**Metabolites in whole semen of common bottlenose dolphins (Tursiops truncatus), positive ion mode**

Whole semen from male bottlenose dolphins trained for voluntary semen collection was frozen, thawed and extracted in acetonitrile–water with bead disruption, without removing sperm. Extracts were profiled by reversed-phase liquid chromatography–mass spectrometry with positive ionization, which favours choline compounds, acylcarnitines and lysophospholipids.

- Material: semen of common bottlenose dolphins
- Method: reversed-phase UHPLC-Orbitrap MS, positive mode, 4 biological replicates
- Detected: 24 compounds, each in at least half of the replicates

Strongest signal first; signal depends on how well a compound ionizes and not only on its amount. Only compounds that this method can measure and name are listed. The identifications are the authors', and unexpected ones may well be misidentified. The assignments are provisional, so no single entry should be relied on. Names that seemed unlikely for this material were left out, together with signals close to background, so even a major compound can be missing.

- Glycerophosphocholine
- Creatine
- Trimethylamine N-oxide
- CAR 2:0
- 2-Methylbutyrylcarnitine
- CAR 3:0
- CAR 4:0
- CAR 5:0;OH
- LPC O-16:0
- Tyrosine
- 1-Methylhistidine
- LPE P-16:0
- Pantothenic acid
- LPE O-16:0
- Glycerophosphoinositol
- LPE 16:0
- LPC O-16:1
- LPC 18:0
- Kynurenine
- LPE 20:4
- LPE 22:6
- Thiamine
- LPC 22:6
- 5-Hydroxyindoleacetic acid

Trimethylamine N-oxide is abundant in marine fish, which make up the dolphins' diet. Short-chain acylcarnitines and several ether-linked lysophospholipids are also prominent.